Title: Metabolites detected in human serum by untargeted LC-MS in negative ion mode, from patients with drug-induced liver injury, other liver disease and healthy people

Serum was collected from hospitalized patients with drug-induced liver injury, meaning liver damage after drug exposure shown by raised liver enzymes or bilirubin. It was also collected from hospitalized patients with liver disease not caused by drugs, including cirrhosis, and from healthy people attending routine check-ups. Metabolites were extracted with acetonitrile and methanol, separated by liquid chromatography and detected by mass spectrometry in negative ion mode. Compounds were named by matching accurate mass and fragment spectra against databases and a spectral library.

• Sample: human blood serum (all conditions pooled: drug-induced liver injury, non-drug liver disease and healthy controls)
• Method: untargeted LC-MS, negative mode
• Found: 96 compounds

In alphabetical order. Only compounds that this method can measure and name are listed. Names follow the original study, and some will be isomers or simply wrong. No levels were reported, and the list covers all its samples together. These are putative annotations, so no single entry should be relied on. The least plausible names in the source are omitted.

• 1,7-Dimethyluric acid
• 12,13-DiHOME
• 12-HETE
• 2-Hydroxy-3-methylbutyric acid
• 2-Hydroxybutyric acid
• 2-Hydroxycaproic acid
• 2-Hydroxyisocaproic acid
• 2-Oxoglutaric acid
• 3-Carboxy-4-methyl-5-pentyl-2-furanpropanoic acid
• 3-Hydroxydecanoic acid
• 3-Hydroxymyristic acid
• 3-Methoxy-4-hydroxyphenylglycol sulfate
• 4-Pyridoxic acid
• 5-Acetamidovaleric acid
• 5-Acetylamino-6-formylamino-3-methyluracil
• 7-Methylxanthine
• Adipic acid
• Ala-Tyr
• Androsterone sulfate
• Bilirubin
• Biliverdin
• Cholesterol sulfate
• Cholic acid
• Citric acid
• Citrulline
• CMPF
• Cortisol
• Cortisone
• Dehydroepiandrosterone sulfate
• Deoxycholic acid
• Dodecanedioic acid
• FA 16:1
• FA 18:1
• FA 18:2
• FA 20:4
• gamma-Linolenic acid
• Glucose
• Glutamine
• Glyceric acid
• Glycocholic acid
• Glycolithocholic acid
• Hexadecanedioic acid
• Hippuric acid
• Hydrocinnamic acid
• Hydroxyphenyllactic acid
• Hypoxanthine
• Indole-3-acetic acid
• Indole-3-carboxaldehyde
• Indole-3-propionic acid
• Indoxyl sulfate
• Isocitric acid
• Isoleucine
• Ketoleucine
• Kynurenic acid
• Kynurenine
• Lactic acid
• Lauric acid
• LPC 14:0
• LPC 15:0
• LPC 17:0
• LPC 18:1
• LPE 16:0
• LPE 18:1
• LPE 20:4
• Malic acid
• Methionine
• N-Acetylleucine
• N-Acetylthreonine
• N-Acetyltryptophan
• N-Acetyltyrosine
• N-Lactoyl-phenylalanine
• p-Cresol sulfate
• Palmitic acid
• Pantothenic acid
• PC 16:0_18:2
• PC 16:0_20:4
• PC 16:0_22:6
• PC 18:1_18:1
• PE 18:0_18:2
• Phenylacetylglutamine
• Phenyllactic acid
• Pyroglutamic acid
• S1P
• Suberic acid
• Succinic acid
• Taurine
• Taurochenodeoxycholic acid
• Taurocholic acid
• Taurodeoxycholic acid
• Tauroursodeoxycholic acid
• Testosterone sulfate
• Theophylline
• Tyrosine
• Uric acid
• Valine
• Xanthine

The list covers bile acids conjugated with taurine or glycine, bilirubin and biliverdin, steroid sulfates, lysophospholipids, free fatty acids and citric-acid-cycle intermediates. Several entries come from diet or gut microbes rather than human metabolism: caffeine breakdown products such as theophylline and 7-methylxanthine, and microbial products such as indoxyl sulfate, p-cresol sulfate, hippuric acid and indole-3-propionic acid. The samples pool patients with liver disease and healthy people, so compounds linked to bile flow and heme breakdown may partly reflect disease.